== Metabolites detected in young developing grains of indica rice cultivar 9311 at 7 days after flowering (LC-MS, positive mode) ==

Whole developing grains of the indica rice cultivar 9311, grown in a paddy field, were harvested 7 days after flowering, when the grain is still early in development and filling has only begun. Grains were frozen, freeze-dried, ground and extracted with aqueous methanol. The extract was analysed by reverse-phase liquid chromatography with positive-mode electrospray mass spectrometry.

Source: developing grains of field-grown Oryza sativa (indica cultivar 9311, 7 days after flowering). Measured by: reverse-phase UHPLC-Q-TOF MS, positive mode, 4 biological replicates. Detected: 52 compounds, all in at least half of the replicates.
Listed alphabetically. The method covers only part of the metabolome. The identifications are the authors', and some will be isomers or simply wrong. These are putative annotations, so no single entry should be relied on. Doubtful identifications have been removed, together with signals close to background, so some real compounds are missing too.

- 1-Aminocyclopropanecarboxylic acid
- 2-Amino-1,3-eicosanediol
- 2-Aminoadipic acid
- 4-Guanidinobutanoic acid
- 5'-Methylthioadenosine
- Adenosine
- Argininosuccinic acid
- Betaine
- Carnitine
- Cucurbic acid
- Cystine
- Cytosine
- GABA
- Glu-Leu
- Glucosamine
- Glutamic acid
- Glycerophosphocholine
- Guanosine
- Isoleucine
- Isoorientin 7-O-glucoside
- Leucine
- LPC 14:0
- LPC 16:0
- LPC 18:1
- LPC 18:2
- LPC 18:3
- Lysine
- Methionine
- MG 18:2
- Momilactone A
- Nicotinamide
- Nicotinic acid
- Pantothenic acid
- Pheophorbide A
- Phytocassane B
- Phytocassane C
- Pipecolic acid
- Proline
- Pyridoxine
- Riboflavin
- Schaftoside
- Serine
- Serotonin
- Spermidine
- Sphinganine
- Tricin
- Tricin 5-O-glucoside
- Tricin 7-glucoside
- Tricin 7-O-(6''-O-malonyl)glucoside
- Trigonelline
- Tryptophan
- Valine

The detected compounds span free amino acids, nucleosides, B vitamins, lysophosphatidylcholines, flavones such as tricin and its glycosides, and rice diterpenoid phytoalexins (momilactone A, phytocassanes B and C). Pheophorbide A is a chlorophyll breakdown product and fits the green outer layers of young grain. The list is unranked, so its order says nothing about abundance.